Metabolite levels in Changsha stinky tofu brine over 60 days of fermentation, negative-ion LC-MS

Brine for Changsha stinky tofu is made by fermenting bamboo shoots, salted cabbage, shiitake, bean curd and fermented soybeans with their native microbes. It was sampled at 0, 15, 30, 45 and 60 days. Its characteristic odour comes largely from phenol, p-cresol, indole and 3-methylindole, which bacteria form by breaking down the aromatic amino acids tyrosine, phenylalanine and tryptophan.

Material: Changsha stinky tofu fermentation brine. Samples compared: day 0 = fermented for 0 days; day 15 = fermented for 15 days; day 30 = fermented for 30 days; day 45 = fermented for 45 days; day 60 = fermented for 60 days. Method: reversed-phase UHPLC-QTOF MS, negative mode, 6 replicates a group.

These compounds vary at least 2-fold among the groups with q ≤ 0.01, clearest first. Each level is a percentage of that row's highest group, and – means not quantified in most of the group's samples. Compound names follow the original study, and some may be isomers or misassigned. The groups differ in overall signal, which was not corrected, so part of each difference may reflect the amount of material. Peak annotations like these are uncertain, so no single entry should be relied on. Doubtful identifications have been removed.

| Molecule | day 0 | day 15 | day 30 | day 45 | day 60 |
| --- | --- | --- | --- | --- | --- |
| Citric acid | 100 | 1 | <1 | <1 | <1 |
| Trehalose | 100 | 3 | <1 | <1 | <1 |
| Daidzin | 100 | <1 | <1 | <1 | <1 |
| Oleic acid | 1 | 11 | 94 | 81 | 100 |
| cis-Aconitic acid | 100 | 5 | 1 | 2 | 1 |
| 10-Hydroxystearic acid | 2 | 31 | 67 | 100 | 68 |
| Indole-3-acetic acid | 2 | 32 | 100 | 76 | 34 |
| Caproic acid | <1 | 100 | 35 | 18 | 5 |
| Pyroglutamic acid | 100 | 37 | 4 | 3 | 2 |
| Benzoic acid | 3 | 7 | 100 | 66 | 24 |
| LPC 18:2 | 100 | 7 | 11 | 10 | 1 |
| Myristic acid | 3 | 5 | 14 | 45 | 100 |
| 9,10,13-Trihydroxystearic acid | 5 | 20 | 47 | 100 | 70 |
| Phenylalanine | 100 | 39 | 22 | 20 | 6 |
| Indolelactic acid | 7 | 93 | 100 | 51 | 19 |
| Leu-Ile | 3 | 50 | 18 | 100 | 69 |
| LPE 18:2 | 100 | 8 | 23 | 9 | 6 |
| Tyrosine | 100 | 41 | 30 | 22 | 6 |
| LPC 18:3 | 100 | 5 | 9 | 18 | 10 |
| Palmitic acid | 5 | 17 | 100 | 30 | 80 |
| Pantothenic acid | 28 | 100 | 85 | 17 | 10 |
| Tryptophan | 100 | 15 | 9 | 5 | 5 |
| Indole-3-carboxylic acid | 6 | 20 | 65 | 100 | 60 |
| FA 18:2 | 7 | 43 | 33 | 100 | 36 |
| 2-Isopropylmalic acid | 12 | 56 | 100 | 48 | 18 |
| LPC 16:0 | 100 | 12 | 6 | 7 | 9 |
| 3-Hydroxybutyric acid | 12 | 37 | 15 | 100 | 23 |
| Indole-3-carboxaldehyde | 10 | 39 | 72 | 100 | 33 |
| Daidzein | 98 | 17 | 39 | 91 | 100 |
| Val-Leu | 8 | 20 | 7 | 100 | 52 |
| Phenyllactic acid | 63 | 100 | 96 | 58 | 18 |
| GMP | 100 | 18 | 17 | 21 | 13 |
| 9,10-DiHOME | 18 | 31 | 57 | 100 | 70 |
| N-Acetylglutamic acid | 18 | 47 | 100 | 68 | 51 |
| Soyasaponin I | 100 | 16 | 36 | 86 | 51 |
| 4-Hydroxybenzoic acid | 21 | 18 | 83 | 100 | 63 |
| LPE 16:0 | 100 | 12 | 15 | 8 | 16 |
| 4-Hydroxycinnamic acid | 100 | 9 | 11 | 23 | 24 |
| Succinic acid | 81 | 100 | 54 | 30 | 17 |
| Glutaric acid | 18 | 67 | 100 | 92 | 57 |
| LPC 18:1 | 100 | 9 | 13 | 10 | 14 |
| LPE 18:3 | 100 | 6 | 16 | 33 | 20 |
| Malonic acid | 50 | 100 | 89 | 19 | 22 |
| Glycitein | 90 | 37 | 100 | 56 | 25 |
| Xanthosine | 100 | 89 | 80 | 88 | 23 |
| 13-HODE | 100 | 37 | 33 | 65 | 33 |
| LPE 18:1 | 100 | 19 | 45 | 37 | 66 |
| Vanillic acid | 83 | 100 | 89 | 53 | 31 |
| 9-OxoODE | 89 | 68 | 28 | 100 | 37 |
| Xanthine | 60 | 86 | 91 | 100 | 45 |

Citric acid, cis-aconitic acid, trehalose, daidzin, lysophospholipids and the aromatic amino acids tryptophan, phenylalanine and tyrosine are highest at the start and then fall. Tryptophan-derived indoles rise instead. Indole-3-acetic acid peaks at day 30, indole-3-carboxylic acid and indole-3-carboxaldehyde at day 45, and free fatty acids such as oleic and myristic acid rise to their highest at day 60.